== Intracellular metabolites of osimertinib-treated brain-metastatic H1975 human lung adenocarcinoma cells (positive ion mode) ==

These brain-metastatic H1975 lung adenocarcinoma cells carry an empty vector and are the control for CRYAB knockdown. H1975 cells carry an EGFR mutation, and here they were treated with osimertinib, an EGFR kinase inhibitor used against EGFR-mutant lung cancer, including brain metastases. Intracellular extracts were analysed by reversed-phase LC-MS in positive ion mode, which favours choline-containing lipids, acylcarnitines and amino acids.

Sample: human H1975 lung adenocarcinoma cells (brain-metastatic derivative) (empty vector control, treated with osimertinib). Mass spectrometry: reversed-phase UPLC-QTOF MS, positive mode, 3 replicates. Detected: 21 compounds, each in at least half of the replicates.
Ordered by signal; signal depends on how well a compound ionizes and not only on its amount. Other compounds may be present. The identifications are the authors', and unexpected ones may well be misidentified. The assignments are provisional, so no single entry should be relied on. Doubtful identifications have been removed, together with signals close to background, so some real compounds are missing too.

rank,molecule
1,PC 16:0_16:0
2,PC 16:0_18:2
3,SM 34:1;O2
4,Adenosine
5,CAR 5:0;OH
6,DG 16:0_18:1
7,CAR 3:0
8,Glutamic acid
9,CAR 4:0;OH
10,Creatinine
11,LPC 14:0
12,Glutamine
13,Uridine
14,Arginine
15,CAR 12:0
16,PE 18:1_18:1
17,GMP
18,Methionine
19,Ala-Glu
20,UMP
21,Acetyl-CoA

Choline phospholipids dominate: dipalmitoyl and palmitoyl-linoleoyl PC, together with sphingomyelin 34:1. Several short-chain and hydroxylated acylcarnitines were detected, reflecting mitochondrial fatty-acid and branched-chain amino-acid handling, alongside glutamate, glutamine, arginine and methionine. Signal strength varies with ionization efficiency, so rank order is only a rough guide to abundance.